== PE 18:0_18:1 ==

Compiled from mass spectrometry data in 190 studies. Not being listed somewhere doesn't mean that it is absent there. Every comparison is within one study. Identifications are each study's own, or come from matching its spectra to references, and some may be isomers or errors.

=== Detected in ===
blood plasma (Homo sapiens) — 15 studies
blood serum (Homo sapiens) — 13 studies
liver (Mus musculus) — 9 studies
blood serum (Mus musculus) — 8 studies
brain (Mus musculus) — 6 studies
heart (Mus musculus) — 6 studies
breast milk (Homo sapiens) — 4 studies
feces (Mus musculus) — 4 studies
cecal contents (Mus musculus) — 3 studies
colon contents (Mus musculus) — 3 studies
colon (Mus musculus) — 3 studies
cultured cells (Candida albicans) — 2 studies
head (Drosophila melanogaster) — 2 studies
HCT116 cells (Homo sapiens) — 2 studies
tear fluid (Homo sapiens) — 2 studies
gastrocnemius muscle (Mus musculus) — 2 studies
embryonic fibroblasts (Mus musculus) — 2 studies
skin (Mus musculus) — 2 studies
blood plasma (Mus musculus) — 2 studies
cerebral cortex (Mus musculus) — 2 studies
quadriceps muscle (Mus musculus) — 2 studies
grain (Oryza sativa) — 2 studies
blood serum (Rattus norvegicus) — 2 studies
blood serum (Sus scrofa) — 2 studies
seed (Amaranthus caudatus) — 1 study
seed (Amaranthus cruentus) — 1 study
seed (Amaranthus hypochondriacus) — 1 study
embryo (Anopheles gambiae) — 1 study
wing (Bombyx mori) — 1 study
seed (Camellia weiningensis) — 1 study
cultured cells (Candida glabrata) — 1 study
lung (Canis lupus familiaris) — 1 study
lung (Canis lupus familiaris with Toxocara canis) — 1 study
rectal contents (Capra hircus) — 1 study
seed (Coffea arabica) — 1 study
sperm (Crassostrea gigas) — 1 study
oocytes (Crassostrea gigas) — 1 study
CHO-K1 cells (Cricetulus griseus) — 1 study
kidney marrow (Danio rerio) — 1 study
whole adult (Drosophila melanogaster) — 1 study
whole body (Drosophila melanogaster) — 1 study
brain (Eleutheronema tetradactylum) — 1 study
liver (Eleutheronema tetradactylum) — 1 study
cultured cells (Escherichia coli) — 1 study
seminal plasma (Gallus gallus) — 1 study
subcutaneous adipose tissue (Gallus gallus domesticus) — 1 study
larva (Heligmosomoides polygyrus) — 1 study
HEK293 cells (Homo sapiens) — 1 study
blood (Homo sapiens) — 1 study
nasal cavity (Homo sapiens) — 1 study
CEM-T4 cells (Homo sapiens) — 1 study
Jurkat cells (Homo sapiens) — 1 study
MOLT-4 cells (Homo sapiens) — 1 study
ED cells (Homo sapiens) — 1 study
MT-4 cells (Homo sapiens) — 1 study
TL-Om1 cells (Homo sapiens) — 1 study
HCCLM3 cells (Homo sapiens) — 1 study
HEK293T cells (Homo sapiens) — 1 study
iPSC-derived brain organoids (Homo sapiens) — 1 study
colostrum (Homo sapiens) — 1 study
colorectal tumor (Homo sapiens) — 1 study
A549 cells (Homo sapiens) — 1 study
breast cancer xenograft (Homo sapiens with Mus musculus) — 1 study
breast cancer xenograft (Homo sapiens with Mus musculus with Gallus gallus) — 1 study
LIM1215 cells (Homo sapiens) — 1 study
HEC-1-B cells (Homo sapiens) — 1 study
N/TERT-1 cells (Homo sapiens) — 1 study
cortical organoids (Homo sapiens) — 1 study
SH-SY5Y cells (Homo sapiens) — 1 study
gastric cancer cell lines (Homo sapiens) — 1 study
breast (Homo sapiens) — 1 study
bronchial epithelial lining fluid (Homo sapiens) — 1 study
Ramos cells (Homo sapiens) — 1 study
saliva (Homo sapiens) — 1 study
urine (Homo sapiens) — 1 study
B cells (Homo sapiens with Human gammaherpesvirus 4) — 1 study
PC-3M cells (Homo sapiens) — 1 study
skin (Homo sapiens) — 1 study
patient-derived xenograft tumor (Homo sapiens with Mus musculus) — 1 study
breast tumor (Homo sapiens) — 1 study
leukocytes (Homo sapiens) — 1 study
gingiva (Homo sapiens) — 1 study
meningioma (Homo sapiens) — 1 study
MCF-7 cells (Homo sapiens) — 1 study
MDA-MB-231 cells (Homo sapiens) — 1 study
HepG2 cells (Homo sapiens) — 1 study
glioblastoma xenograft (Homo sapiens with Mus musculus) — 1 study
regulatory T cells (Homo sapiens) — 1 study
OVCAR-8 cells (Homo sapiens) — 1 study
786-O cells (Homo sapiens) — 1 study
corpus callosum (Homo sapiens) — 1 study
PANC-1 cells (Homo sapiens) — 1 study
SW1990 cells (Homo sapiens) — 1 study
pancreas (Homo sapiens) — 1 study
Panc 10.05 cells (Homo sapiens) — 1 study
breast cancer cell lines (Homo sapiens) — 1 study
ISE6 cells (Ixodes scapularis) — 1 study
ISE6 cells (Ixodes scapularis with Anaplasma phagocytophilum) — 1 study
ISE6 cells (Ixodes scapularis with Borrelia burgdorferi) — 1 study
ISE6 cells (Ixodes scapularis with Rickettsia buchneri) — 1 study
larva (Lysiphlebia japonica) — 1 study
pupa (Lysiphlebia japonica) — 1 study
chondrocytes (Mus musculus) — 1 study
duodenal contents (Mus musculus) — 1 study
jejunal contents (Mus musculus) — 1 study
ileal contents (Mus musculus) — 1 study
cancer-associated adipocytes (Mus musculus) — 1 study
sperm (Mus musculus) — 1 study
BV-2 cells (Mus musculus) — 1 study
intestinal contents (Mus musculus) — 1 study
skin wound (Mus musculus) — 1 study
spleen B cells (Mus musculus) — 1 study
inguinal white adipose tissue (Mus musculus) — 1 study
tear fluid (Mus musculus) — 1 study
MSIE cells (Mus musculus) — 1 study
C2C12 cells (Mus musculus) — 1 study
hepatocytes (Mus musculus) — 1 study
milk (Mus musculus) — 1 study
liver tumor (Mus musculus) — 1 study
colon contents (Mus musculus with Toxoplasma gondii) — 1 study
lung (Mus musculus) — 1 study
renal proximal tubule cells (Mus musculus) — 1 study
lens (Mus musculus) — 1 study
lens fiber cells (Mus musculus) — 1 study
epididymal white adipose tissue (Mus musculus) — 1 study
skeletal muscle (Mus musculus) — 1 study
visceral white adipose tissue (Mus musculus) — 1 study
CD8-positive T cells (Mus musculus) — 1 study
embryonic stem cells (Mus musculus) — 1 study
prostate (Mus musculus) — 1 study
placenta (Mus musculus) — 1 study
fetal serum (Mus musculus) — 1 study
kidney (Mus musculus) — 1 study
megakaryocytes (Mus musculus) — 1 study
macrophages (Mus musculus) — 1 study
retina (Mus musculus) — 1 study
striatum (Mus musculus) — 1 study
colon contents (Mus musculus with Trichinella spiralis) — 1 study
hippocampus (Mus musculus) — 1 study
alveolar macrophages (Mus musculus) — 1 study
cultured cells (Mycolicibacterium smegmatis) — 1 study
left ventricle (Papio anubis) — 1 study
blood plasma (Rattus norvegicus) — 1 study
cecal content (Rattus norvegicus) — 1 study
cultured cells (Saccharomyces cerevisiae) — 1 study
intestine (Seriola dumerili) — 1 study
oocytes (Sus scrofa) — 1 study
backfat (Sus scrofa) — 1 study
heart (Sus scrofa) — 1 study
liver (Sus scrofa) — 1 study
pupa (Telenomus remus) — 1 study
larva (Tenebrio molitor) — 1 study
larva (Thitarodes xiaojinensis) — 1 study
larva (Thitarodes xiaojinensis with Ophiocordyceps sinensis) — 1 study
blubber (Tursiops truncatus) — 1 study
berry (Vitis vinifera) — 1 study

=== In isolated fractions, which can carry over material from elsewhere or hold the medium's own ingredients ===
flight muscle, mitochondria (Drosophila melanogaster) — 1 study
Huh7 cells, Golgi apparatus (Homo sapiens) — 1 study
glioblastoma stem cells, culture medium (Homo sapiens) — 1 study
glioblastoma stem cells, culture medium (Homo sapiens with Rattus norvegicus) — 1 study
brain, synaptic junctions (Mus musculus) — 1 study
brain organoids, culture medium (Rattus norvegicus) — 1 study
brain, crude synaptosomal fraction (Rattus norvegicus) — 1 study
brain, synaptosomes (Rattus norvegicus) — 1 study
brain, synaptic junctions (Rattus norvegicus) — 1 study

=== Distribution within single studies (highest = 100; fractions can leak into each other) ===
Rattus norvegicus: fractions of brain: crude synaptosomal fraction 100, synaptic junctions 48, synaptosomes 41

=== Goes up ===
critical vs non-critical COVID-19 [citrate blood plasma from adults]: 2.9× (n=18)
high-fat diet vs standard diet, wild type [blood serum of adult male C57BL/6J mice]: 2× (n=4)
fatal vs asymptomatic COVID-19 [serum of adult COVID-19 patients without major comorbidities]: 1.9× (n=16)
calorie restriction (fasted overnight) vs ad libitum feeding (not fasted) [blood serum of 87-week-old female C57BL/6J mice]: 1.7× (n=8)
24 h activation vs naive (0 h) [splenic CD8+ T cells from 8-week-old C57BL/6J mice, cultured in vitro]: 1.5× (n=3)
48 h activation vs naive (0 h) [splenic CD8+ T cells from 8-week-old C57BL/6J mice, cultured in vitro]: 6.4× (n=3)
96 h after activation vs naive (0 h) [splenic CD8+ T cells from 8-week-old C57BL/6J mice, cultured in vitro]: 3.9× (n=3)
ASN2 deletion vs wild type, both 3 h in DMEM [Candida glabrata cells incubated in DMEM]: 3.3× (n=6)
36-38 h vs 4-6 h after laying, dsGFP control embryos [embryos laid by blood-fed Anopheles gambiae females]: 2.7× (n=3)
antibiotic treatment vs untreated [feces of female C57BL/6J mice]: 6.7× (n=8)
two-hit HFpEF (high-fat diet + L-NAME) vs control [heart tissue of mice]: 1.7× (n=3)
day 7 thrombopoietin culture vs freshly isolated day 0 [megakaryocytes from bone marrow of C57BL/6J mice]: 3× (n=3)
PDAC tumor vs non-tumor pancreatic tissue [pancreatic tissue from patients with pancreatic ductal adenocarcinoma]: 2.3× (n=33)

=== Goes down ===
day 9 vs day 2 on chick CAM, fresh fragments [human primary triple-negative breast cancer patient-derived xenograft tumour tissue]: 2.1× (n=3)
Daifu decoction (6.4 g/kg/day) vs water, both with DSS-induced colitis [colon tissue of male C57BL/6 mice]: 4.3× (n=6)
Trichinella spiralis infection (8 dpi) vs uninfected [colon contents of male C57BL/6 mice]: 2.1× (n=6)
TOFA plus erastin vs erastin alone (8 h) [SV40 large T-immortalized mouse embryonic fibroblasts]: 1.6× (n=3)
multiplex Hd2/Hd4/Hd5/GS3/GN1a/Sd1 mutant vs wild type [dehusked grain of Hassawi red rice (Oryza sativa)]: 1.7× (n=3)
ECI2 overexpression vs negative control vector [human HCT116 colorectal cancer cells]: 1.7× (n=3)
FSG67 vs DMSO vehicle, both 7 days with thrombopoietin [megakaryocytes from bone marrow of C57BL/6J mice]: 1.8× (n=3)
Triacsin C vs DMSO vehicle, both 7 days with thrombopoietin [megakaryocytes from bone marrow of C57BL/6J mice]: 1.7× (n=3)

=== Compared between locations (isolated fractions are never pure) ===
synaptosomes vs crude synaptosomal fraction (P2) [Rattus norvegicus brain]: 1.8× lower (n=8)